== NAD+ (entries 1 to 192 of 385) ==

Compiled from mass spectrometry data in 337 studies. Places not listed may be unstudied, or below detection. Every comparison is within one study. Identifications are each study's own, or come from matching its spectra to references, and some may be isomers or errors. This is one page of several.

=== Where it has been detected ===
- liver (Mus musculus)	28 studies
- blood (Homo sapiens)	7 studies
- brain (Mus musculus)	6 studies
- cultured cells (Staphylococcus aureus)	6 studies
- cultured cells (Escherichia coli)	4 studies
- feces (Mus musculus)	4 studies
- bone marrow-derived macrophages (Mus musculus)	4 studies
- liver (Rattus norvegicus)	4 studies
- cultured cells (Saccharomyces cerevisiae)	4 studies
- cultured cells (Schizosaccharomyces pombe)	4 studies
- cultured cells (Chlamydomonas reinhardtii)	3 studies
- head (Drosophila melanogaster)	3 studies
- A549 cells (Homo sapiens)	3 studies
- red blood cells (Homo sapiens)	3 studies
- gastrocnemius muscle (Mus musculus)	3 studies
- heart (Mus musculus)	3 studies
- cultured cells (Salmonella enterica)	3 studies
- liver (Eleutheronema tetradactylum)	2 studies
- cecal contents (Gallus gallus)	2 studies
- HepG2 cells (Homo sapiens)	2 studies
- MDA-MB-231 cells (Homo sapiens)	2 studies
- U2OS cells (Homo sapiens)	2 studies
- breast milk (Homo sapiens)	2 studies
- THP-1 cells (Homo sapiens)	2 studies
- cultured cells (Klebsiella pneumoniae)	2 studies
- cultured cells (Komagataella phaffii)	2 studies
- bone marrow-derived dendritic cells (Mus musculus)	2 studies
- RAW264.7 cells (Mus musculus)	2 studies
- tumor-associated macrophages (Mus musculus)	2 studies
- hippocampus (Mus musculus)	2 studies
- skeletal muscle (Mus musculus)	2 studies
- colon contents (Mus musculus)	2 studies
- kidney (Mus musculus)	2 studies
- cerebral cortex (Mus musculus)	2 studies
- quadriceps muscle (Mus musculus)	2 studies
- liver (Oncorhynchus mykiss)	2 studies
- feces (Rattus norvegicus)	2 studies
- immature Sertoli cells (Sus scrofa)	2 studies
- cultured cells (Acidithiobacillus ferrooxidans)	1 study
- skin (Ahaetulla prasina)	1 study
- leaf (Amaranthus caudatus)	1 study
- leaf (Amaranthus cruentus)	1 study
- leaf (Amaranthus hypochondriacus)	1 study
- embryo (Anopheles gambiae)	1 study
- hindgut (Apis mellifera)	1 study
- leaf (Avena sativa)	1 study
- coelomic fluid (Azumapecten farreri)	1 study
- cultured cells (Bacillus siamensis)	1 study
- brain (Bombus terrestris)	1 study
- hemolymph (Bombus terrestris)	1 study
- Malpighian tubules (Bombyx mori)	1 study
- jejunum (Bos grunniens)	1 study
- jejunum (Bos grunniens with Escherichia coli)	1 study
- jejunum (Bos grunniens with Escherichia coli with Pediococcus pentosaceus)	1 study
- liver (Bos taurus)	1 study
- rumen epithelium (Bos taurus)	1 study
- MDBK cells (Bos taurus)	1 study
- root (Brassica rapa)	1 study
- L4/young adult (Caenorhabditis elegans)	1 study
- leaf (Camelina sativa)	1 study
- cultured cells (Candida albicans)	1 study
- cultured cells (Candida glabrata)	1 study
- cultured cells (Candidatus Fonsibacter ubiquis)	1 study
- skeletal muscle (Capra hircus)	1 study
- liver (Capra hircus)	1 study
- milk (Capra hircus)	1 study
- ovary (Capra hircus)	1 study
- uterus (Capra hircus)	1 study
- cultured cells (Chaetoceros affinis)	1 study
- cultured cells (Chlorella)	1 study
- cultured cells (Chlorella sp.)	1 study
- fruit pith (Citrus reticulata)	1 study
- CHO cells (Cricetulus griseus)	1 study
- root (Cucurbita pepo)	1 study
- mycelium (Cytospora chrysosperma)	1 study
- mycelium (Diaporthe nobilis with Bacillus velezensis)	1 study
- tuber (Dioscorea polystachya)	1 study
- carcass (Drosophila melanogaster)	1 study
- whole body (Drosophila melanogaster)	1 study
- hemolymph (Drosophila melanogaster)	1 study
- muscle (Drosophila melanogaster)	1 study
- brain (Eleutheronema tetradactylum)	1 study
- intestine (Eleutheronema tetradactylum)	1 study
- cultured cells (Enterococcus faecalis)	1 study
- epidermis (Epinephelus fuscoguttatus x Epinephelus lanceolatus)	1 study
- hepatopancreas (Eriocheir sinensis)	1 study
- cultured cells (Euglena gracilis)	1 study
- lung (Gallus gallus)	1 study
- lung (Gallus gallus with Avian orthoavulavirus 1)	1 study
- breast muscle (Gallus gallus)	1 study
- jejunal contents (Gallus gallus)	1 study
- subcutaneous adipose tissue (Gallus gallus domesticus)	1 study
- cultured cells (Gephyrocapsa oceanica)	1 study
- trophozoites (Giardia duodenalis)	1 study
- trophozoites (Giardia duodenalis with Giardia lamblia virus)	1 study
- mycelium (Glomerella cingulata)	1 study
- root (Glycine max)	1 study
- seed (Glycine max)	1 study
- cultured cells (Hannaella zeae)	1 study
- cultured cells (Heterosigma akashiwo)	1 study
- SiHa cells (Homo sapiens)	1 study
- HEK293 cells (Homo sapiens)	1 study
- liver (Homo sapiens)	1 study
- heart (Homo sapiens)	1 study
- HONE-1 cells (Homo sapiens)	1 study
- HL-60 cells (Homo sapiens)	1 study
- T47D cells (Homo sapiens)	1 study
- MT-4 cells (Homo sapiens)	1 study
- HAP1 cells (Homo sapiens)	1 study
- fibroblasts (Homo sapiens)	1 study
- NCI-H28 cells (Homo sapiens)	1 study
- vaginal secretion (Homo sapiens)	1 study
- vagina (Homo sapiens)	1 study
- HCT116 cells (Homo sapiens)	1 study
- H1792 cells (Homo sapiens)	1 study
- colostrum (Homo sapiens)	1 study
- HK-2 cells (Homo sapiens)	1 study
- engineered heart tissue (Homo sapiens)	1 study
- dried blood spot (Homo sapiens)	1 study
- stomach (Homo sapiens)	1 study
- diabetic foot ulcer (Homo sapiens with Staphylococcus aureus)	1 study
- AGS cells (Homo sapiens)	1 study
- THLE-2 cells (Homo sapiens)	1 study
- left atrial appendage (Homo sapiens)	1 study
- SK-OV-3 cells (Homo sapiens)	1 study
- monocytes (Homo sapiens)	1 study
- CD14+ monocytes (Homo sapiens)	1 study
- skin fibroblasts (Homo sapiens)	1 study
- tear fluid (Homo sapiens)	1 study
- A549 cells (Homo sapiens with Alphainfluenzavirus influenzae)	1 study
- glioma cells (Homo sapiens)	1 study
- pluripotent stem cells (Homo sapiens)	1 study
- definitive endoderm (Homo sapiens)	1 study
- feces (Homo sapiens)	1 study
- biliary organoids (Homo sapiens)	1 study
- Hep3B cells (Homo sapiens)	1 study
- podocytes (Homo sapiens)	1 study
- SH-SY5Y cells (Homo sapiens)	1 study
- gastric cancer cell lines (Homo sapiens)	1 study
- A2780/DDP cells (Homo sapiens)	1 study
- H1975 cells (Homo sapiens)	1 study
- Ramos cells (Homo sapiens)	1 study
- saliva (Homo sapiens)	1 study
- B cells (Homo sapiens with Human gammaherpesvirus 4)	1 study
- PC-3M cells (Homo sapiens)	1 study
- ciPTEC cells (Homo sapiens)	1 study
- blood plasma (Homo sapiens)	1 study
- skin (Homo sapiens)	1 study
- HEK293T cells (Homo sapiens)	1 study
- patient-derived xenograft tumor (Homo sapiens with Mus musculus)	1 study
- breast tumor (Homo sapiens)	1 study
- embryonic stem cells (Homo sapiens)	1 study
- MIA PaCa-2 cells (Homo sapiens)	1 study
- SCC13 cells (Homo sapiens)	1 study
- semen (Homo sapiens)	1 study
- MCF-7 cells (Homo sapiens)	1 study
- ciPTEC-14.4 cells (Homo sapiens)	1 study
- milk (Homo sapiens)	1 study
- glioblastoma xenograft (Homo sapiens with Mus musculus)	1 study
- ascending aorta (Homo sapiens)	1 study
- OVCAR-8 cells (Homo sapiens)	1 study
- 786-O cells (Homo sapiens)	1 study
- pancreas (Homo sapiens)	1 study
- Panc 10.05 cells (Homo sapiens)	1 study
- ISE6 cells (Ixodes scapularis)	1 study
- ISE6 cells (Ixodes scapularis with Anaplasma phagocytophilum)	1 study
- ISE6 cells (Ixodes scapularis with Borrelia burgdorferi)	1 study
- ISE6 cells (Ixodes scapularis with Rickettsia buchneri)	1 study
- leaf (Kandelia obovata)	1 study
- mycelium (Kitasatospora aureofaciens)	1 study
- shoot (Lavandula angustifolia)	1 study
- promastigotes (Leishmania donovani)	1 study
- anterior insular cortex (Macaca fascicularis)	1 study
- parietal cortex (Macaca fascicularis)	1 study
- primary visual cortex (Macaca fascicularis)	1 study
- colon (Macaca fascicularis)	1 study
- seed (Medicago truncatula)	1 study
- cultured cells (Mesotaenium endlicherianum)	1 study
- cultured cells (Micromonas pusilla)	1 study
- chondrocytes (Mus musculus)	1 study
- brown adipocytes (Mus musculus)	1 study
- sperm (Mus musculus)	1 study
- skin (Mus musculus)	1 study
- blood (Mus musculus)	1 study
- dorsal skin (Mus musculus)	1 study
- B16 cells (Mus musculus)	1 study
- C2C12 cells (Mus musculus)	1 study
- femur (Mus musculus)	1 study
- heart left ventricle (Mus musculus)	1 study
- group 2 innate lymphoid cells (Mus musculus)	1 study
- medial prefrontal cortex (Mus musculus)	1 study
- 4T1 tumor (Mus musculus)	1 study